Root metabolites of two alfalfa (Medicago sativa) cultivars across drought and rewatering

Seedlings of a drought-resistant alfalfa cultivar (WL168) and a drought-sensitive one (Ganon 3) were grown for 30 days. They were then either kept well watered or held for 7 days at 12–15% soil relative water content, and some droughted plants were rewatered for 1 or 5 days. Roots from each condition were profiled by reverse-phase UPLC-QTOF mass spectrometry in negative ion mode.

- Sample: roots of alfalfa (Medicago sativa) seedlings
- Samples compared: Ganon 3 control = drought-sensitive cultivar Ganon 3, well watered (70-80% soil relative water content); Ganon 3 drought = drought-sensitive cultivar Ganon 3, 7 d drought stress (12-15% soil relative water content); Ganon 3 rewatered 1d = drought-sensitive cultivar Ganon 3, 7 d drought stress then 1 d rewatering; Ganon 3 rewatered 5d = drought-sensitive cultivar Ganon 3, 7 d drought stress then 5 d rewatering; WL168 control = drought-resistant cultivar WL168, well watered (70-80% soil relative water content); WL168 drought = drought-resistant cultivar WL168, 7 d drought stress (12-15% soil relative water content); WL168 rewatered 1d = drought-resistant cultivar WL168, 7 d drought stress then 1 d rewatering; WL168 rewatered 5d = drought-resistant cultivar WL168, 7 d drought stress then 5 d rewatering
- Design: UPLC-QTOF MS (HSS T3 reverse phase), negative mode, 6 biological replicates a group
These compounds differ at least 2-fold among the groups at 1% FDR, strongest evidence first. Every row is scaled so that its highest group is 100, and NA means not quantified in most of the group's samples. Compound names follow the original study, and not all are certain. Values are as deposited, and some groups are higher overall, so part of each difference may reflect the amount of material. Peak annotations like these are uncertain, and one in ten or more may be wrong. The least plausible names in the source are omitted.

name	Ganon 3 control	Ganon 3 drought	Ganon 3 rewatered 1d	Ganon 3 rewatered 5d	WL168 control	WL168 drought	WL168 rewatered 1d	WL168 rewatered 5d
Aconitic acid	71	9	68	78	52	23	77	100
Rhamnose	20	9	54	100	12	25	97	51
LPE 18:0	30	9	90	100	45	15	69	74
Gluconic acid	16	100	32	34	52	39	19	32
Isoliquiritigenin	34	25	71	25	32	9	100	60
Formononetin	82	28	78	73	95	55	100	93
LPC 18:2	50	19	62	46	100	13	100	59
LPC 18:0	37	11	98	97	33	29	100	58
22-Hydroxydocosanoic acid	9	74	97	48	19	61	100	29
LPE 18:1	13	61	100	14	62	17	30	21
LPE 16:0	16	54	100	47	72	15	50	50
Pantothenic acid	39	28	66	100	75	28	93	50
LPE 18:3	17	16	11	12	100	12	16	9
Sinapic acid	70	84	83	81	92	72	33	100
12,13-DiHOME	69	100	71	36	66	76	67	39
LPE 18:2	42	33	54	44	61	29	67	100
Azelaic acid	52	100	41	91	42	58	46	44
1-O-Caffeoylglucose	82	73	100	72	80	40	73	50
LPA 18:2	45	60	83	26	100	48	62	59
Phenylalanine	63	94	63	100	58	76	66	45
Formononetin 7-O-glucoside-6''-O-malonate	77	54	68	100	93	61	46	69
LPG 16:0	53	56	47	43	83	62	48	100
9,10-DiHOME	66	100	83	57	68	68	68	46

LPE 18:0 and LPC 18:0 are lowest in droughted Ganon 3 roots and recover on rewatering. Aconitic acid is lowest in the drought groups of both cultivars. Gluconic acid instead peaks in droughted Ganon 3.